TG 51:2

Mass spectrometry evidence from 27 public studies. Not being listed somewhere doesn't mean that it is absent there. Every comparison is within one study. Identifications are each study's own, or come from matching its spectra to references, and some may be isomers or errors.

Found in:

* blood plasma (Homo sapiens); 7 studies
* blood serum (Homo sapiens); 3 studies
* whole body (Anopheles coluzzii with Plasmodium falciparum); 1 study
* young adult (Caenorhabditis elegans); 1 study
* adult (Caenorhabditis elegans); 1 study
* kidney marrow (Danio rerio); 1 study
* blood (Homo sapiens); 1 study
* Huh7 cells (Homo sapiens); 1 study
* aortic valve (Homo sapiens); 1 study
* skeletal muscle (Homo sapiens); 1 study
* heart left ventricle (Homo sapiens); 1 study
* breast cancer cell lines (Homo sapiens); 1 study
* urine (Homo sapiens); 1 study
* breast milk (Homo sapiens); 1 study
* SH-SY5Y cells (Homo sapiens); 1 study
* esophageal squamous cell carcinoma cells (Homo sapiens); 1 study
* OVCAR-8 cells (Homo sapiens); 1 study
* monocyte-derived macrophages (Homo sapiens with Mycobacterium tuberculosis); 1 study
* gastrocnemius muscle (Mus musculus); 1 study
* cultured cells (Mycolicibacterium smegmatis); 1 study
* berry (Vitis vinifera); 1 study

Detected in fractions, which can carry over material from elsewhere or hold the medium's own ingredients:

* blood plasma, very-low-density lipoproteins (Homo sapiens); 1 study

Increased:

* blood plasma of healthy adult volunteers; 4 h after high-carbohydrate breakfast vs fasted baseline: 1.9x (n=10)
* blood plasma of healthy adult volunteers; 9 h into high-carbohydrate meal feeding vs fasted baseline: 1.7x (n=9)